# Ser-Val

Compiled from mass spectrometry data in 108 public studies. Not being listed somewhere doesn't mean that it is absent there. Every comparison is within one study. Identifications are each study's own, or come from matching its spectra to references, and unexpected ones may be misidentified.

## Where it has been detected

feces (Mus musculus): 15 studies
feces (Homo sapiens): 8 studies
saliva (Homo sapiens): 4 studies
colon contents (Mus musculus): 4 studies
rumen fluid (Bos taurus): 3 studies
cecal contents (Mus musculus): 3 studies
liver (Mus musculus): 2 studies
feces (Rattus norvegicus): 2 studies
intestinal contents (Acrossocheilus fasciatus): 1 study
salivary gland (Aedes aegypti): 1 study
cultured cells (Alexandrium pacificum): 1 study
hindgut (Apis mellifera): 1 study
abdomen (Apis mellifera): 1 study
body wall (Apostichopus japonicus): 1 study
whole plant (Arabidopsis thaliana): 1 study
polyp (Aurelia coerulea): 1 study
polyp (Aurelia coerulea with Bacillus paramycoides): 1 study
cultured cells (Bacillus siamensis): 1 study
whole larva (Bombyx mori): 1 study
jejunal contents (Bos taurus): 1 study
feces (Bos taurus): 1 study
rumen fluid (Capra hircus): 1 study
seed (Chenopodium formosanum): 1 study
seed (Chenopodium quinoa): 1 study
leaf (Chimonobambusa quadrangularis): 1 study
cultured cells (Chlorella): 1 study
intestine (Ctenopharyngodon idella): 1 study
hindgut (Cyprinus carpio): 1 study
hindgut (Cyprinus carpio with Aeromonas hydrophila): 1 study
intestinal contents (Cyprinus carpio): 1 study
cultured cells (Escherichia coli): 1 study
cecum (Gallus gallus): 1 study
cultured cells (Hannaella zeae): 1 study
blood plasma (Homo sapiens): 1 study
bronchoalveolar lavage fluid (Homo sapiens): 1 study
HK-2 cells (Homo sapiens): 1 study
blood serum (Homo sapiens): 1 study
colorectum (Homo sapiens): 1 study
cultured cells (Klebsiella pneumoniae): 1 study
cultured cells (Komagataella phaffii): 1 study
cultured cells (Microcystis aeruginosa): 1 study
intestinal contents (Micropterus salmoides): 1 study
blood serum (Mus musculus): 1 study
tumor-associated macrophages (Mus musculus): 1 study
MPC-5 cells (Mus musculus): 1 study
heart left ventricle (Mus musculus): 1 study
hepatocellular carcinoma (Mus musculus): 1 study
blood plasma (Mus musculus): 1 study
intestine (Mus musculus): 1 study
intestinal contents (Mus musculus): 1 study
subcutaneous adipose tissue (Mus musculus): 1 study
colonic contents (Mus musculus): 1 study
gut contents (Mus musculus): 1 study
NIH-3T3 cells (Mus musculus): 1 study
cultured cells (Nostoc sp.): 1 study
longissimus dorsi muscle (Oryctolagus cuniculus): 1 study
rumen fluid (Ovis aries): 1 study
feces (Ovis aries): 1 study
longissimus dorsi muscle (Ovis aries): 1 study
mycelium (Penicillium italicum): 1 study
hemolymph (Plagiodera versicolora): 1 study
cultured cells (Proteus mirabilis): 1 study
liver (Rattus norvegicus): 1 study
cultured cells (Salmonella enterica): 1 study
intestinal contents (Siniperca chuatsi): 1 study
cultured cells (Streptomyces ambofaciens): 1 study
cultured cells (Streptomyces clavuligerus): 1 study
biceps femoris muscle (Sus scrofa): 1 study
colon contents (Sus scrofa): 1 study
longissimus dorsi muscle (Sus scrofa): 1 study
feces (Trachemys scripta elegans): 1 study
cane (Vitis vinifera): 1 study
fermented mung bean sour liquid (microbial community with Vigna radiata): 1 study
fermented vegetable (microbial community with Brassica napus with Allium chrysanthum): 1 study

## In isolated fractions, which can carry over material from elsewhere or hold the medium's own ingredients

cultured cells, culture medium (Saccharomyces cerevisiae): 2 studies
cell suspension culture, soluble fraction (Arabidopsis thaliana): 1 study
culture medium (Enterobacter ludwigii): 1 study
cultured cells, culture medium (Saccharomyces cerevisiae with Weissella confusa): 1 study
cultured cells, culture medium (Weissella confusa): 1 study
synthetic bacterial community culture, culture medium (microbial community): 1 study

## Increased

mung bean sour liquid, a traditionally fermented food | 12 h vs 1 h of fermentation | 2× (n=6)
mung bean sour liquid, a traditionally fermented food | 24 h vs 1 h of fermentation | 2× (n=6)
left ventricular myocardium of male C57BL/6J mice | myocardial ischemia-reperfusion (infarct border zone) vs sham | 3.9× (n=8)

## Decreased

Salmonella enterica serovar Typhimurium CICC21484 cells grown in LB to exponential phase | sarafloxacin-resistant vs susceptible strain evolved from the same parent | 3.8× (n=6)
feces of male C57BL/6 mice | doxorubicin (5 mg/kg weekly, 5 weeks) vs saline | 1.9× (n=8)
human stool | post-cholecystectomy diarrhea vs healthy | 2.2× (n=17)
Huang Suan fermented vegetable made from young rapeseed pods and Allium chrysanthum | fermentation day 5 vs day 0 | 2.9× (n=3)
Huang Suan fermented vegetable made from young rapeseed pods and Allium chrysanthum | fermentation day 10 vs day 0 | 3.1× (n=3)
Huang Suan fermented vegetable made from young rapeseed pods and Allium chrysanthum | fermentation day 15 vs day 0 | 1.7× (n=3)
Huang Suan fermented vegetable made from young rapeseed pods and Allium chrysanthum | fermentation day 20 vs day 0 | 1.9× (n=3)